== Metabolites in right-sided mucinous colon adenocarcinoma compared with normal right colon tissue in humans ==

Surgical tissue from patients with colorectal cancer was profiled by untargeted liquid chromatography–mass spectrometry using hydrophilic interaction chromatography in positive ion mode. Tumours were right-sided mucinous adenocarcinomas, a histological subtype in which much of the tumour volume is extracellular mucin, compared with normal right colon tissue. Mucinous tumours are more frequent in the proximal colon and often differ molecularly from conventional tubular adenocarcinomas.

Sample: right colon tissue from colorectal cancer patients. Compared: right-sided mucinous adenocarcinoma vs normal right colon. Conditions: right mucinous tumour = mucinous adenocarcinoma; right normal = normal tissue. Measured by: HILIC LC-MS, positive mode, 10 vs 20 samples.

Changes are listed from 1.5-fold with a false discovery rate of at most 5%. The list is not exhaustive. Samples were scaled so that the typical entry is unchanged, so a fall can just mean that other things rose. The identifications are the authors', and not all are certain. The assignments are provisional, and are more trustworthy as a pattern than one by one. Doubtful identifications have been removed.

Of 71 compounds compared, 3 were higher and none lower in “right mucinous tumour” than in “right normal”.

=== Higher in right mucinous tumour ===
Molecule	Fold	Consistent replicates
N1-Acetylspermidine	2.6×	10/10
N1,N8-Diacetylspermidine	2.5×	10/10
Kynurenine	1.8×	9/10

Two acetylated polyamines, N1-acetylspermidine and N1,N8-diacetylspermidine, were higher in tumour; they are products of spermidine acetylation in polyamine catabolism, and diacetylspermidine has been proposed as a colorectal cancer marker. Kynurenine, the first stable product of tryptophan breakdown, was also higher. Because mucinous tumours contain abundant mucin, the cellular content per milligram of tissue may differ from that of normal mucosa.